# Primary metabolites in barley (cv. Morex) leaf mesophyll apoplastic fluid 6 h after water infiltration

Young, fully expanded barley leaves were infiltrated with water as a mock control for bacterial inoculation. Six hours later, fluid from the intercellular spaces of the mesophyll was recovered by vacuum infiltration and centrifugation, with leaves pooled for each sample. Polar metabolites were derivatized and profiled by gas chromatography–time-of-flight mass spectrometry.

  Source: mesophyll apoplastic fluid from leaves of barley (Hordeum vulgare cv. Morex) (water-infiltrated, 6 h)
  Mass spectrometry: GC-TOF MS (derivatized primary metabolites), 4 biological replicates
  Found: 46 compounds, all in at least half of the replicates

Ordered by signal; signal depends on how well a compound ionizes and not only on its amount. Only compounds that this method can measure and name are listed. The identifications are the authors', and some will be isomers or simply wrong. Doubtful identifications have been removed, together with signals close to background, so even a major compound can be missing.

1. Malic acid
2. Fructose
3. Serine
4. Pyroglutamic acid
5. Lactic acid
6. Citric acid
7. Aspartic acid
8. Glutamic acid
9. Glycerol
10. Glycerol 3-galactoside
11. GABA
12. Valine
13. Dehydroascorbic acid
14. myo-Inositol
15. Glyceric acid
16. Isoleucine
17. Galactinol
18. Phosphate
19. Tyrosine
20. Glycine
21. Quinic acid
22. Phenylalanine
23. Putrescine
24. Glutamine
25. Xylose
26. 1-Kestose
27. Shikimic acid
28. Raffinose
29. Proline
30. 2-Oxoglutaric acid
31. Succinic acid
32. Sucrose
33. Threonic acid
34. Lysine
35. Methionine
36. Asparagine
37. Tryptophan
38. Maltose
39. beta-Alanine
40. 4-Hydroxybenzoic acid
41. Aconitic acid
42. Homoserine
43. Spermidine
44. Caffeic acid
45. Ascorbic acid
46. Ferulic acid

Malic acid and fructose lead the list, followed by serine and pyroglutamic acid, so organic acids, sugars and free amino acids make up the bulk of the signal. Pyroglutamic acid can form partly from glutamine and glutamate during derivatization, so its rank may overstate the native compound.